Serum metabolites in aged female mice on 4-hour versus 8-hour time-restricted feeding

Female C57BL/6J mice were given unlimited chow for 26 weeks, starting at 61 weeks of age, but only within a daily window in the light phase. The window was either 4 h (8:30 AM to 12:30 PM) or 8 h (8:30 AM to 4:30 PM). Both groups were fasted overnight before serum collection.

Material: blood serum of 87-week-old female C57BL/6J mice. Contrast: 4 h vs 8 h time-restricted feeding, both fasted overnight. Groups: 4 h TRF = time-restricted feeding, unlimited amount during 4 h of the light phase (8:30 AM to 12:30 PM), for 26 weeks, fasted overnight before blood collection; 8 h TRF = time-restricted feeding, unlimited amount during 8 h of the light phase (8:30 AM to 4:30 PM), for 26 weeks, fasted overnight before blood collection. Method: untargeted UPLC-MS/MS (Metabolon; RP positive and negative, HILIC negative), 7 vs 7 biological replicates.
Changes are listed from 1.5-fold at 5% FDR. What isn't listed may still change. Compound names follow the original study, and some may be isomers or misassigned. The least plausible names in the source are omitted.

Of 766 compounds tested, 1 was higher and none lower in “4 h TRF” than in “8 h TRF”.

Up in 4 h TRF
• Oxindole-3-acetic acid; 4.3-fold, 7/7 agree, q=0.04

Oxindole-3-acetic acid, a tryptophan-derived compound associated with gut microbial metabolism, is higher with the 4 h window than with the 8 h window.